## Mouse fetal liver metabolites: embryonic day 19.5 versus 15.5

Livers from mouse fetuses at embryonic day 15.5 were compared with livers at day 19.5, around birth, by reverse-phase liquid chromatography–mass spectrometry in negative ion mode. In these days the fetal liver shifts from being largely a blood-forming organ towards hepatocyte functions such as glycogen storage, which supplies glucose after birth.

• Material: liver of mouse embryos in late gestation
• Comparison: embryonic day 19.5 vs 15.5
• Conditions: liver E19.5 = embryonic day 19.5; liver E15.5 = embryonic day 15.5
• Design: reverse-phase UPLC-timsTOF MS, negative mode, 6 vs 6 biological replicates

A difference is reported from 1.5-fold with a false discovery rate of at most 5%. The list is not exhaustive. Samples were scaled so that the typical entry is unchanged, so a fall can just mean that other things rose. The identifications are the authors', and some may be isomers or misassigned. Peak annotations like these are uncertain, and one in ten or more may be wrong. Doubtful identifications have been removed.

Of 62 compounds compared, 17 were higher and 18 lower in “liver E19.5” than in “liver E15.5”.

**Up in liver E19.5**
4-Pyridoxic acid: 68×, 6/6 agree; Glucose 6-phosphate: 31×, 6/6 agree; Hippuric acid: 16×, 6/6 agree; N-Acetylphenylalanine: 8.9×, 6/6 agree; Gly-Ile: 7×, 6/6 agree; Phenylacetylglycine: 6.1×, 6/6 agree; Asp-Phe: 5.4×, 6/6 agree; N-Acetylaspartic acid: 4×, 6/6 agree; N-Acetylmethionine: 2.7×, 6/6 agree; Adenylosuccinic acid: 2.6×, 6/6 agree; Indolelactic acid: 2.6×, 6/6 agree; Inosine: 2.5×, 6/6 agree; Fumaric acid: 2.3×, 6/6 agree; gamma-Glu-Met: 2.1×, 6/6 agree; Glutathione: 1.7×, 6/6 agree; Phenylalanine: 1.6×, 6/6 agree; Tryptophan: 1.5×, 6/6 agree.

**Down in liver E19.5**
Cytidine 3'-monophosphate: 11×, 6/6 agree; Stearic acid: 5.6×, 6/6 agree; IMP: 5.1×, 6/6 agree; Arachidonic acid: 4.5×, 6/6 agree; Adenosine: 4.2×, 6/6 agree; Bilirubin: 4.2×, 6/6 agree; N-Acetylglutamic acid: 3.8×, 6/6 agree; Aspartic acid: 3.3×, 6/6 agree; Vaccenic acid: 2.7×, 5/6 agree; Linoleic acid: 2.2×, 5/6 agree; UMP: 2.2×, 6/6 agree; Citric acid: 2.2×, 6/6 agree; Threonic acid: 2.1×, 6/6 agree; Palmitic acid: 2.1×, 6/6 agree; ADP: 1.8×, 6/6 agree; GDP: 1.8×, 6/6 agree; GMP: 1.8×, 6/6 agree; UDP-glucuronic acid: 1.7×, 6/6 agree.

Glucose 6-phosphate rises strongly, consistent with the build-up of glycogen metabolism before birth, while free fatty acids (stearic, arachidonic, vaccenic, linoleic, palmitic) and several nucleotides (IMP, UMP, ADP, GDP, GMP) fall. As in other fetal organs, 4-pyridoxic acid, hippuric acid and phenylacetylglycine increase. Part of the change may reflect the changing mix of blood-forming cells and hepatocytes rather than changes within one cell type.